**Metabolites detected in strawberry (Fragaria × ananassa) roots by negative-mode reverse-phase LC-MS**

Greenhouse-grown seedlings of two strawberry cultivars widely grown in China, 'Benihoppe' and 'Kaorino', were kept well watered or exposed to mild or severe drought, and their roots were extracted in cold 80% methanol. The extracts were profiled by reverse-phase UHPLC with Orbitrap mass spectrometry in negative ionization mode, and compounds were annotated against spectral databases including a strawberry-specific library. The list gives compounds named across both cultivars and all watering regimes, without amounts.

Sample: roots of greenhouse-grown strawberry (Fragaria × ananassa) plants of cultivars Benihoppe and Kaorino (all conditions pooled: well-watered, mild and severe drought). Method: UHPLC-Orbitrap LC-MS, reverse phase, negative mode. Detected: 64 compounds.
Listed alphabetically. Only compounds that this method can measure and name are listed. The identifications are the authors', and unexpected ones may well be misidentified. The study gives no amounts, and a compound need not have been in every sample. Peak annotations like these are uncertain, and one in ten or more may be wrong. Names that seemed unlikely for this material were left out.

  1-O-Caffeoylglucose
  2-Isopropylmalic acid
  2-Oxoglutaric acid
  3-Phosphoglyceric acid
  4-Hydroxybenzoic acid glucoside
  4-Hydroxyphenylpyruvic acid
  6-O-Galloylglucose
  6-O-p-Coumaroylglucose
  Abscisic acid
  Aconitic acid
  Adenine
  Afzelechin
  alpha-D-Glucose
  Arginine
  Astilbin
  Azelaic acid
  Caffeic acid
  Citramalic acid
  Citric acid
  DGDG
  Ferulic acid
  Fructose 6-phosphate
  Gallic acid
  Glu-Ile
  Glu-Val
  Glucosamine 6-phosphate
  Glutamic acid
  Glycerol 3-phosphate
  Glycerophosphoethanolamine
  Glycerophosphoinositol
  Guanosine
  Inosine or Ara-HX
  Isocitric acid
  Isoquercitrin
  Leucocyanidin
  LPC 18:0
  LPC 18:2
  LPC 18:3
  LPE 18:1
  Malic acid
  Methyl gallate
  myo-Inositol
  N-Acetylglucosamine 6-phosphate
  Pantothenic acid
  PE 18:2_18:3
  PE 18:3_18:3
  Pedunculagin
  PG 16:0_18:2
  Phenylalanine
  Phosphate
  Procyanidin B1
  Procyanidin C1
  Pyrophosphate
  Quercitrin
  Salicylic acid
  Salicylic acid beta-D-glucoside
  Tellimagrandin II
  Tryptophan
  Tyrosine
  UDP-galactose
  Uridine
  Vanillic acid
  Xanthine
  Xanthosine

Alongside central metabolites such as citric, isocitric, malic and 2-oxoglutaric acids and sugar phosphates, the list holds many phenolics typical of Rosaceae: the ellagitannins pedunculagin and tellimagrandin II, galloyl glucose, procyanidins B1 and C1, and afzelechin. The stress hormones abscisic acid and salicylic acid, with a salicylic acid glucoside, were also annotated. Membrane lipids appear as lysophospholipids, PE and PG species, and DGDG.